Populoside B

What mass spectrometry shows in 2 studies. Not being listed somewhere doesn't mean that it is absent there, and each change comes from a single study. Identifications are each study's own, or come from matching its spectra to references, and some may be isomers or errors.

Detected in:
- in vitro shoots (Populus nigra): 1 study
- phloem (Populus tremula): 1 study

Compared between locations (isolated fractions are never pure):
- phloem vs cambium, in Populus tremula: 29× higher (n=5)